== Rat brain metabolites across sham surgery, ischemic stroke and stroke with astaxanthin (positive-ion LC-MS) ==

Rats had the middle cerebral artery blocked with an intraluminal filament to model ischemic stroke, or had sham surgery without occlusion. A third group had the stroke and was treated with astaxanthin, a carotenoid antioxidant found in microalgae and seafood. Brain extracts were profiled by untargeted LC-MS in positive ion mode.

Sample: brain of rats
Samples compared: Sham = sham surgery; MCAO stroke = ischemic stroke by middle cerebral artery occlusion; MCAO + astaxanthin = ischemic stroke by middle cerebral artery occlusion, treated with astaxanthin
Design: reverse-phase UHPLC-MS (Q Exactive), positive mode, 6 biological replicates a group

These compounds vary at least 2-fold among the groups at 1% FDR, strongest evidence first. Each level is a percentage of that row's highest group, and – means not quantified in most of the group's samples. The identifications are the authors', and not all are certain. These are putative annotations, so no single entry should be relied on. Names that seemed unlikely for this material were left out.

metabolite	Sham	MCAO stroke	MCAO + astaxanthin
Palmitoylethanolamide	3	100	66
GMP	100	7	4
CAR 16:0	4	100	81
CAR 18:1	5	100	88
Kynurenine	8	56	100
CAR 4:0	6	100	43
Nicotinamide	100	23	29
SM 18:0;O2/18:1	100	9	17
Spermidine	100	30	39
Creatinine	100	38	46
Adenine	100	27	53
Glutathione	100	49	42

Palmitoylethanolamide and the acylcarnitines CAR 16:0, 18:1 and 4:0 are far higher in both stroke groups than after sham surgery. GMP, sphingomyelin, nicotinamide, spermidine and adenine peak in sham brains. Kynurenine is lowest in sham brains and highest in astaxanthin-treated stroke brains.